Metabolites of laser-microdissected xylem fibre cells from aspen (Populus tremula) wood

Xylem fibres were cut out by laser capture microdissection from freeze-dried radial cryosections of wood blocks taken from mature aspen trees in northern Sweden. Fibres are elongated cells that build thick, lignified secondary walls and then die, giving wood its strength. The extracts were profiled by untargeted reversed-phase liquid chromatography–mass spectrometry in negative ion mode.

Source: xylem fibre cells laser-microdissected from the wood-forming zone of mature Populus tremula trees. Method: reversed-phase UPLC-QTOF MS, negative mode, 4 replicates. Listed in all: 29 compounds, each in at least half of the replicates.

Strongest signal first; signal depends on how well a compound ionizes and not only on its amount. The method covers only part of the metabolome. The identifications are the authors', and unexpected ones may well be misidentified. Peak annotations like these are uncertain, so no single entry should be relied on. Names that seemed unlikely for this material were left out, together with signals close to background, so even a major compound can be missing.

1. Sucrose
2. Salicortin
3. Tremulacin
4. Salicyloylsalicin
5. Malic acid
6. Galactose
7. Salicin
8. Pyroglutamic acid
9. Azelaic acid
10. Benzoic acid
11. Sinapaldehyde
12. 4-Hydroxybenzoic acid
13. Syringic acid glucoside
14. Tremuloidin: found in 3 of 4
15. Coumaroyl glucoside
16. Catechin
17. HCH-salicortin
18. Feruloyl glucoside
19. Caffeoylsalirepin
20. Vanillic acid glucoside
21. Coniferyl aldehyde
22. HCH-tremulacin
23. Feruloylsalicyloylsalicin or 5-Hydroxyconiferyltremuloidin
24. Coumaroylpopuloside
25. Salirepin
26. G(8-O-4)G(8-O-4)S(8-O-4)S': found in 2 of 4
27. Proanthocyanidin
28. G(t8-O-4)S(8-O-4)S
29. Salicylic acid salicyl-6-hydroxy-2-cyclohexen-on-oyl ester: found in 3 of 4

Sucrose and the salicylate-derived phenolic glycosides typical of poplars and aspens, such as salicortin, tremulacin and salicyloylsalicin, lead the list. Monolignol-pathway compounds such as sinapaldehyde and coniferyl aldehyde and small lignin oligomers also appear, in line with lignification of fibre walls. Names come from an untargeted survey and some, such as the oligolignols, are tentative assignments.